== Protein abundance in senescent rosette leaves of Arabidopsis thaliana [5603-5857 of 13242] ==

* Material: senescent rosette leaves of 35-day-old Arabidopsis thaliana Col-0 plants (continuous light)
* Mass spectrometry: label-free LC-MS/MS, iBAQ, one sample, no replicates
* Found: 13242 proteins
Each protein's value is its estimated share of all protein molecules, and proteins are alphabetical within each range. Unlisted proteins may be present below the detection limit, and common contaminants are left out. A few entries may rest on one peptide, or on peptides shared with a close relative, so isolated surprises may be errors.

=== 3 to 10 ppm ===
gene	name
4CL4	4-coumarate--CoA ligase 4
AAE2	Isovalerate--CoA ligase AAE2
ABCA7	ABC transporter A family member 7
ABCI20	ABC transporter I family member 20
AG	Floral homeotic protein AGAMOUS
AHL14	AT-hook motif nuclear-localized protein 14
AHP2	Histidine-containing phosphotransfer protein 2
ALA2	Phospholipid-transporting ATPase 2
ALG11	GDP-Man:Man(3)GlcNAc(2)-PP-Dol alpha-1,2-mannosyltransferase
AP3BA	AP3-complex subunit beta-A
APD2	E3 ubiquitin-protein ligase APD2
APUM6	Pumilio homolog 6, chloroplastic
ARID4	AT-rich interactive domain-containing protein 4
At1g05720	Selenoprotein F
At1g06060	LisH and RanBPM domains containing protein
At1g07210	Small ribosomal subunit protein bS18c
At1g07310	Calcium-dependent lipid-binding (CaLB domain) family protein
At1g11480	Eukaryotic translation initiation factor-like protein
At1g14310	F14L17.7 protein
At1g15790	F7H2.13 protein
At1g15860	Defective in cullin neddylation protein
At1g16860	Uncharacterized membrane protein At1g16860
At1g18700	DNAJ heat shock N-terminal domain-containing protein
At1g22180	CRAL-TRIO domain-containing protein
At1g22850	(thale cress) hypothetical protein
At1g27430	GYF domain-containing protein
At1g30540	N-acetyl-D-glucosamine kinase
At1g31130	Polyadenylate-binding protein 1-B-binding protein
At1g31410	Uncharacterized protein At1g31410
At1g34750	Probable protein phosphatase 2C 10
At1g42480	TLR4 regulator/MIR-interacting MSAP protein
At1g44130	Aspartic proteinase Asp1
At1g44770	At1g44770
At1g48210	Protein kinase superfamily protein
AT1G48550	
At1g48950	Uncharacterized protein
At1g48970	Translation initiation factor eIF2B subunit delta
At1g55360	Uncharacterized protein At1g55360
At1g57790	F-box/kelch-repeat protein At1g57790
At1g60620	DNA-directed RNA polymerases I and III subunit RPAC1
At1g60690	Probable aldo-keto reductase 3
At1g62780	Dimethylallyl, adenosine tRNA methylthiotransferase
At1g63610	Uncharacterized protein
At1g65220	W2 domain-containing protein
At1g66070	Eukaryotic translation initiation factor 3 subunit J
At1g69030	BSD domain-containing protein
At1g71080	(thale cress) hypothetical protein
At1g71350	At1g71350
At1g72340	Translation initiation factor eIF2B subunit alpha
At1g78915	At1g78915
At1g79420	(thale cress) hypothetical protein
At1g80890	(thale cress) hypothetical protein
At2g01755	DUF7734 domain-containing protein
At2g06010	AT2G06010 protein
At2g16630	Uncharacterized protein At2g16630
AT2G17930	
At2g19790	AP-4 complex subunit sigma
At2g21480	Probable receptor-like protein kinase At2g21480
At2g21860	At2g21860/F7D8.18
At2g23820	5'-deoxynucleotidase
At2g27360	GDSL esterase/lipase At2g27360
At2g29290	Tropinone reductase homolog At2g29290
At2g31725	(thale cress) hypothetical protein
At2g31800	Protein kinase domain-containing protein
At2g32580	Transmembrane protein, putative (DUF1068)
At2g39805	Protein YIP
At2g43320	(thale cress) hypothetical protein
At2g46630	Putative extensin
At2g46900	AT2G46900 protein
At2g47250	Probable pre-mRNA-splicing factor ATP-dependent RNA helicase DEAH3
AT3G06670	
At3g08620	KH domain-containing protein At3g08620
At3g08930	LIMR family protein At3g08930
At3g20100	Uncharacterized protein
At3g20920	Translocation protein SEC62
At3g26085	CAAX amino terminal protease family protein
AT3G26780	
At3g44150	Expp1 protein
At3g49601	Pre-mRNA-splicing factor
At3g51980	Nucleotide exchange factor Fes1 domain-containing protein
At3g53980	(thale cress) hypothetical protein
At3g55020	Ypt/Rab-GAP domain of gyp1p superfamily protein
At3g58660	(thale cress) hypothetical protein
AT4G02850	
At4g04750	Sugar transporter ERD6-like 14
At4g07390	Mannose-P-dolichol utilization defect 1 protein homolog 2
At4g09340	Uncharacterized protein AT4g09340
At4g16510	YbaK/aminoacyl-tRNA synthetase-associated domain-containing protein
AT4G169907	
At4g21140	Copper ion binding protein
At4g24090	Uncharacterized protein AT4g24090
At4g25680	PPPDE domain-containing protein
AT4G27010	
At4g37020	Uncharacterized protein
At4g38260	(thale cress) hypothetical protein
At4g38550	Phospholipase-like protein (PEARLI 4) family protein
At5g04520	3-oxoacyl-[acyl-carrier-protein] synthase-like protein
At5g09890	non-specific serine/threonine protein kinase
At5g11340	Acyl-CoA N-acyltransferases (NAT) superfamily protein
At5g11730	At5g11730
At5g11890	EMB3135
At5g12240	Uncharacterized protein
AT5G13240	
At5g14120	(thale cress) hypothetical protein
At5g18250	Transmembrane protein
At5g18550	Zinc finger CCCH domain-containing protein 58
AT5G19290	
At5g25340	SNRNP25 ubiquitin-like domain-containing protein
At5g27990	Pre-rRNA-processing protein TSR2
AT5G37480	
At5g39900	Translation factor GUF1 homolog, mitochondrial
At5g41330	BTB/POZ domain-containing protein At5g41330
At5g46850	Phosphatidylinositol-glycan biosynthesis class X-like protein
At5g47540	Putative MO25-like protein At5g47540
At5g47570	NADH dehydrogenase [ubiquinone] 1 beta subcomplex subunit 8, mitochondrial
At5g49110	Fanconi anemia group I-like protein
At5g63670	Transcription elongation factor SPT4 homolog 2
At5g64090	Hyccin
At5g64880	(thale cress) hypothetical protein
At5g65205	AT5g10050/T31P16_40
At5g66290	BLOC-1-related complex subunit 5
At5g66470	GTPase ERA-like, chloroplastic
AUXI1	Auxilin-related protein 1
AXY4L	xyloglucan O-acetyltransferase 2
BCA6	Beta carbonic anhydrase 6, mitochondrial
BGAL5	Beta-galactosidase 5
BGLU46	Beta-glucosidase 46
BIM2	Transcription factor BIM2
BRR2C	DExH-box ATP-dependent RNA helicase DExH14
BT1	Adenine nucleotide transporter BT1, chloroplastic/mitochondrial
CASP	Protein CASP
CBC2	Serine/threonine-protein kinase 52
CBSDUF6	DUF21 domain-containing protein At4g33700
CCME	Cytochrome c-type biogenesis protein CcmE homolog, mitochondrial
CDC73	Protein CDC73 homolog
CENH3	Histone H3-like centromeric protein CENH3
COG6	Conserved oligomeric Golgi complex subunit 6
COPT1	Copper transporter 1
COX15	Heme A synthase COX15
CPN10-1	10 kDa chaperonin 1, chloroplastic
CRSP	CO(2)-response secreted protease
CSI1	Protein CELLULOSE SYNTHASE INTERACTIVE 1
CSLC6	Probable xyloglucan glycosyltransferase 6
CSN2	COP9 signalosome complex subunit 2
CUV	Pre-mRNA-splicing factor ATP-dependent RNA helicase DEAH7
CXE2	Probable carboxylesterase 2
CXE6	Probable carboxylesterase 6
CYP71A21	Cytochrome P450 71A21
CYP71B13	Cytochrome P450 71B13
DBR1	Lariat debranching enzyme
DIR1	Putative lipid-transfer protein DIR1
DTX16	Protein DETOXIFICATION 16
DTX44	Protein DETOXIFICATION 44, chloroplastic
DWA2	WD repeat-containing protein DWA2
DXO1	NAD-capped RNA hydrolase DXO1
E1-BETA-2	Pyruvate dehydrogenase E1 component subunit beta-3, chloroplastic
ECA4	Calcium-transporting ATPase 4, endoplasmic reticulum-type
ELF9	
ENGASE1	Cytosolic endo-beta-N-acetylglucosaminidase 1
ERDJ2B	DnaJ protein ERDJ2B
ESP1	
FATA2	Oleoyl-acyl carrier protein thioesterase 2, chloroplastic
FKBP16-1	Peptidyl-prolyl cis-trans isomerase FKBP16-1, chloroplastic
FKBP20-1	Peptidyl-prolyl cis-trans isomerase FKBP20-1
FRS8	Protein FAR1-RELATED SEQUENCE 8
FUT4	Probable fucosyltransferase 4
FY	Flowering time control protein FY
GALAK	Galacturonokinase
GCS1	Mannosyl-oligosaccharide glucosidase GCS1
GGH1	Gamma-glutamyl hydrolase 1
GK-2	Guanylate kinase 2
GK3	Guanylate kinase 3, chloroplastic
GNAT9	GCN5-related N-acetyltransferase 9
GPAT9	Glycerol-3-phosphate acyltransferase 9
GSTL1	Glutathione S-transferase L1
GSTU18	Glutathione S-transferase U18
HHT1	Omega-hydroxypalmitate O-feruloyl transferase
HUA1	Zinc finger CCCH domain-containing protein 37
HVA22K	HVA22-like protein k
IAN8	Immune-associated nucleotide-binding protein 8
IQD28	Protein IQ-DOMAIN 28
IQM1	IQ domain-containing protein IQM1
JAR1	Jasmonoyl--L-amino acid synthetase JAR1
KEG	E3 ubiquitin-protein ligase KEG
L2HGDH	L-2-hydroxyglutarate dehydrogenase, mitochondrial
LECRKS1	L-type lectin-domain containing receptor kinase S.1
LIL3.2	Light-harvesting complex-like protein 3 isotype 2, chloroplastic
LOG2	Probable E3 ubiquitin-protein ligase LOG2
LPEAT2	Lysophospholipid acyltransferase LPEAT2
LRL1	Transcription factor LRL1
MAD1	Mitotic spindle checkpoint protein MAD1
MDH3	Malate dehydrogenase 3, cytoplasmic
MEB1	Membrane protein of ER body 1
MFDR	NADPH:adrenodoxin oxidoreductase, mitochondrial
MKP1	Protein-tyrosine-phosphatase MKP1
MLO2	MLO-like protein 2
MPK16	Mitogen-activated protein kinase 16
MTACP1	Acyl carrier protein 1, mitochondrial
NIFU5	NifU-like protein 5, mitochondrial
NPQ6	
NTMC2T6.1	C2 domain-containing protein At1g53590
NUDT16	Nudix hydrolase 16, mitochondrial
NUP160	Nuclear pore complex protein NUP160
NUP54	Nuclear pore complex protein NUP54
OEP21A	Outer envelope pore protein 21A, chloroplastic
OHP1	Light-harvesting complex-like protein OHP1, chloroplastic
ORLIKE	Protein ORANGE-LIKE, chloroplastic
OS9	Protein OS-9 homolog
P67	Pentatricopeptide repeat-containing protein At4g16390, chloroplastic
PAO2	Polyamine oxidase 2
PCO4	Plant cysteine oxidase 4
PDIL5-3	Protein disulfide-isomerase 5-3
PEX11B	Peroxisomal membrane protein 11B
PFK6	ATP-dependent 6-phosphofructokinase 6
PHYL1.1	Phytolongin Phyl1.1
PPR336	Small ribosomal subunit protein mS86 (rPPR1)
PPX1	Serine/threonine-protein phosphatase PP-X isozyme 1
PRA1H	PRA1 family protein H
PTI13	PTI1-like tyrosine-protein kinase 3
PUX13	Plant UBX domain-containing protein 13
QUA2	Probable pectin methyltransferase QUA2
RAF20	RAF-like serine/threonine-protein kinase 20
RBCX2	Chaperonin-like RbcX protein 2, chloroplastic
RFC4	Replication factor C subunit 4
RH42	DEAD-box ATP-dependent RNA helicase 42
RPL24C	Probable ribosome biogenesis protein RLP24
RPP8L4	Probable disease resistance RPP8-like protein 4
RPS15AE	Small ribosomal subunit protein uS8my
rps2	Small ribosomal subunit protein uS2c
RPS5B	Small ribosomal subunit protein uS7y
RPS9M	Small ribosomal subunit protein uS9m
RRP4	Exosome complex component RRP4 homolog
SAG101	Senescence-associated carboxylesterase 101
SAP11	Zinc finger AN1 and C2H2 domain-containing stress-associated protein 11
SBT1.3	Subtilisin-like protease SBT1.3
SC35	Serine/arginine-rich splicing factor SC35
SNL2	Paired amphipathic helix protein Sin3-like 2
SR	Serine racemase
SRP14	Signal recognition particle 14 kDa protein
STP14	Sugar transport protein 14
SYD	Chromatin structure-remodeling complex protein SYD
TFIIB1	Transcription initiation factor IIB-1
TMN4	Transmembrane 9 superfamily member 4
TNO1	Trans-Golgi network-localized SYP41-interacting protein 1
TOPP4	Serine/threonine-protein phosphatase PP1 isozyme 4
TPS6	Alpha,alpha-trehalose-phosphate synthase [UDP-forming] 6
TRZ2	tRNase Z TRZ2, chloroplastic
UXS4	UDP-glucuronic acid decarboxylase 4
VHA-B3	V-type proton ATPase subunit B3
VPS2.1	Vacuolar protein sorting-associated protein 2 homolog 1
XI-H	Myosin-14
XPO1B	Protein EXPORTIN 1B
XRN4	5'-3' exoribonuclease 4
XXT2	Xyloglucan 6-xylosyltransferase 2
ZW10	Centromere/kinetochore protein zw10 homolog